**Lipid mediators in mouse bronchoalveolar lavage fluid 13 days after influenza X31 infection compared with mock infection**

Airway lavage fluid was collected from C57BL/6 mice 13 days after infection with 200,000 PFU of X31, a reassortant influenza A virus with H3N2 surface proteins on a PR8 backbone, and from PBS-treated mice at the same day. A targeted LC-MS/MS panel measured free polyunsaturated fatty acids and their oxidized derivatives.

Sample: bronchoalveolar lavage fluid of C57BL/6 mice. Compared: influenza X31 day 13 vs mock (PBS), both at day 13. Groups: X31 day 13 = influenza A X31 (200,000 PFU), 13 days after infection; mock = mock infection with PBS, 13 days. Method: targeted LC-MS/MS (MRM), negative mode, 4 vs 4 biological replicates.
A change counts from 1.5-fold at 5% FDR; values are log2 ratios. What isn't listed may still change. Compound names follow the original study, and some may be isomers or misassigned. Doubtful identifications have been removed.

Of 65 compounds tested, 22 were higher and none lower in “X31 day 13” than in “mock”.

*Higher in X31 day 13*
{"Molecule": "17-HDoHE", "Log2 ratio": "+3.5", "Replicates agreeing": "4/4", "q": 0.005}
{"Molecule": "8-HDoHE", "Log2 ratio": "+3.3", "Replicates agreeing": "4/4", "q": 0.005}
{"Molecule": "14-HDoHE", "Log2 ratio": "+3.3", "Replicates agreeing": "4/4", "q": 0.005}
{"Molecule": "15-HEPE", "Log2 ratio": "+3.0", "Replicates agreeing": "4/4", "q": 0.01}
{"Molecule": "11-HDoHE", "Log2 ratio": "+2.9", "Replicates agreeing": "4/4", "q": 0.01}
{"Molecule": "13-HOTrE", "Log2 ratio": "+2.8", "Replicates agreeing": "4/4", "q": 0.03}
{"Molecule": "10-HDoHE", "Log2 ratio": "+2.8", "Replicates agreeing": "4/4", "q": 0.03}
{"Molecule": "13-HOTrE(gamma)", "Log2 ratio": "+2.4", "Replicates agreeing": "4/4", "q": 0.04}
{"Molecule": "15-HETrE", "Log2 ratio": "+2.2", "Replicates agreeing": "4/4", "q": 0.03}
{"Molecule": "Prostaglandin F1alpha", "Log2 ratio": "+2.2", "Replicates agreeing": "4/4", "q": 0.04}
{"Molecule": "12-HEPE", "Log2 ratio": "+2.1", "Replicates agreeing": "4/4", "q": 0.03}
{"Molecule": "14,15-EET", "Log2 ratio": "+1.9", "Replicates agreeing": "4/4", "q": 0.03}
{"Molecule": "tetranor-12R-HETE", "Log2 ratio": "+1.9", "Replicates agreeing": "4/4", "q": 0.01}
{"Molecule": "15-HETE", "Log2 ratio": "+1.8", "Replicates agreeing": "4/4", "q": 0.03}
{"Molecule": "18-HETE", "Log2 ratio": "+1.8", "Replicates agreeing": "4/4", "q": 0.02}
{"Molecule": "13-HDoHE", "Log2 ratio": "+1.7", "Replicates agreeing": "4/4", "q": 0.04}
{"Molecule": "16-HDoHE", "Log2 ratio": "+1.7", "Replicates agreeing": "4/4", "q": 0.02}
{"Molecule": "19,20-DiHDPA", "Log2 ratio": "+1.7", "Replicates agreeing": "4/4", "q": 0.02}
{"Molecule": "Adrenic acid", "Log2 ratio": "+1.7", "Replicates agreeing": "4/4", "q": 0.02}
{"Molecule": "8-HETE", "Log2 ratio": "+1.5", "Replicates agreeing": "4/4", "q": 0.03}
{"Molecule": "Arachidonic acid", "Log2 ratio": "+1.3", "Replicates agreeing": "4/4", "q": 0.03}
{"Molecule": "19(20)-EpDPE", "Log2 ratio": "+1.0", "Replicates agreeing": "4/4", "q": 0.04}

The increases are led by hydroxylated products of omega-3 fatty acids: DHA-derived 17-, 8-, 14-, 11- and 10-HDoHE, EPA-derived 15-HEPE and 12-HEPE, and the linolenate-derived 13-HOTrE. Arachidonic acid is still modestly higher than in mock lavage, and no measured compound is significantly lower.